**TG 18:2_18:2_18:3**

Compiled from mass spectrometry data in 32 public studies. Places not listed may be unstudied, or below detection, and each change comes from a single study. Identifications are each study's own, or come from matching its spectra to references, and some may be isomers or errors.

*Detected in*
blood plasma (Homo sapiens): 4 studies
liver (Mus musculus): 4 studies
root (Arabidopsis thaliana): 2 studies
shoot (Arabidopsis thaliana): 2 studies
blood serum (Homo sapiens): 2 studies
heart (Mus musculus): 2 studies
skin (Mus musculus): 2 studies
wing (Bombyx mori): 1 study
seed (Coffea arabica): 1 study
kidney marrow (Danio rerio): 1 study
colorectal tumor (Homo sapiens): 1 study
breast milk (Homo sapiens): 1 study
gingiva (Homo sapiens): 1 study
gastrocnemius muscle (Mus musculus): 1 study
skin wound (Mus musculus): 1 study
blood plasma (Mus musculus): 1 study
kidney (Mus musculus): 1 study
testis (Mus musculus): 1 study
backfat (Sus scrofa): 1 study
epicardial adipose tissue (Sus scrofa): 1 study
subcutaneous adipose tissue (Sus scrofa): 1 study
abdominal subcutaneous adipose tissue (Sus scrofa): 1 study
perivascular adipose tissue (Sus scrofa): 1 study
bone marrow adipose tissue (Sus scrofa): 1 study
mesenteric adipose tissue (Sus scrofa): 1 study
omental adipose tissue (Sus scrofa): 1 study
intermuscular adipose tissue (Sus scrofa): 1 study
mammary adipose tissue (Sus scrofa): 1 study
pericardial adipose tissue (Sus scrofa): 1 study
perirenal adipose tissue (Sus scrofa): 1 study
retroperitoneal adipose tissue (Sus scrofa): 1 study
spleen-associated adipose tissue (Sus scrofa): 1 study
liver (Sus scrofa): 1 study
larva (Tenebrio molitor): 1 study
anther (Triticum aestivum): 1 study
berry (Vitis vinifera): 1 study
leaf (Zea mays): 1 study

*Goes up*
30% DDGS diet vs control diet [backfat of finishing pigs]: 2.8-fold (n=6)
high-MUFA diet vs low-fat diet, both under cold exposure with calorie restriction [interscapular brown adipose tissue of mice]: 3.5-fold (n=5)
methionine-choline deficient diet vs control diet [liver of mice]: 16-fold (n=6)